## PE 37:2

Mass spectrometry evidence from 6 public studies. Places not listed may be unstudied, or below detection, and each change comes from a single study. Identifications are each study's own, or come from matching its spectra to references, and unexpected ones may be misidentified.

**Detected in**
* young adult (Caenorhabditis elegans)	1 study
* larva (Heligmosomoides polygyrus)	1 study
* breast milk (Homo sapiens)	1 study
* esophageal squamous cell carcinoma cells (Homo sapiens)	1 study
* heart (Mus musculus)	1 study
* ovary (Mytilus edulis)	1 study
* testis (Mytilus edulis)	1 study